== Polar metabolites in root exudates of field-grown lady's bedstraw (Galium verum) ==

Lady's bedstraw plants grown for about three months in German grassland plots were excavated, their roots washed, and then immersed in pure water for two hours to collect exudates. These were concentrated, derivatized and analysed by gas chromatography-mass spectrometry, with signals common in water controls and blanks removed as artefacts.

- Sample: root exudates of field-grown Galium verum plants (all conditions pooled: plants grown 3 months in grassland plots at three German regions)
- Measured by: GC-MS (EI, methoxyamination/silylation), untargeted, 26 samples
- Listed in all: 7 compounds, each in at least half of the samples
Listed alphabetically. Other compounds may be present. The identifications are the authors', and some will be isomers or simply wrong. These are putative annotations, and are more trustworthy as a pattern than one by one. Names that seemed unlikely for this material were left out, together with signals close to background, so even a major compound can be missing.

Molecule,Seen in
3-Caffeoylquinic acid,16/26
Alanine,18/26
Asparagine,13/26
GABA,15/26
N-Acetylglucosamine,17/26
Ornithine or Citrulline,16/26
Pinitol,21/26

Nitrogen-rich small molecules dominate: alanine, asparagine, GABA and ornithine or citrulline, which this method could not distinguish. The cyclitol pinitol and a caffeoylquinic acid were also detected. N-acetylglucosamine on field-grown roots may partly reflect associated fungi or microbes.